# Metabolites in cecal contents of healthy female C57BL/6N mice

Cecal contents were collected from untreated female C57BL/6N mice, the healthy controls in a study of dextran sulfate sodium colitis and a probiotic Lactobacillus. Levels were quantified with a targeted panel of MRM assays against calibration curves and internal standards. The cecum is where plant fibre from the diet is fermented by the resident microbiota, and where host bile acids are deconjugated and transformed by bacteria.

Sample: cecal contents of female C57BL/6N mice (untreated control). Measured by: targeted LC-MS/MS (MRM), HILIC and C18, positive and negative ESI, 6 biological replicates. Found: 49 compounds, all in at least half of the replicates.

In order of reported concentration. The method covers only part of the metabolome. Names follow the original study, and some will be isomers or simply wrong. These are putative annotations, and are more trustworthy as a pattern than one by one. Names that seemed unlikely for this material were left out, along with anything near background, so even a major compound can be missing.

Arabinose
Galacturonic acid
omega-Muricholic acid
Hyodeoxycholic acid
Fructose
Pantothenic acid
Ursodeoxycholic acid
Chenodeoxycholic acid
7-Ketolithocholic acid
Hyocholic acid
Conjugated linoleic acid
Deoxycholic acid
Threonine
Lithocholic acid
Isoleucine
Docosahexaenoic acid
Nicotinic acid
Gluconic acid
7-Dehydrocholic acid
Cholic acid
AMP
gamma-Glu-Ala
3-Hydroxybutyric acid
Ribonic acid
gamma-Glu-Met
Thiamine
Methylsuccinic acid
Isolithocholic acid
Threonic acid
3-Oxocholic acid
Glucosamine
Mevalonic acid
ADP-ribose
3-Methyladipic acid
Glycochenodeoxycholic acid
Taurocholic acid
Pterin
Gly-Tyr
Trehalose
Tauro-beta-muricholic acid
Galactosamine
Taurodeoxycholic acid
MG 14:0
CAR 18:0
CAR 18:2
Glycocholic acid
NMN
CMP
Glycolithocholic acid

Arabinose and galacturonic acid, building blocks of dietary hemicellulose and pectin, lead the list, followed by free bile acids including the rodent-type omega-muricholic and hyodeoxycholic acids. Taurine- and glycine-conjugated bile acids sit far lower than their free counterparts, as expected where bacterial bile salt hydrolases are active.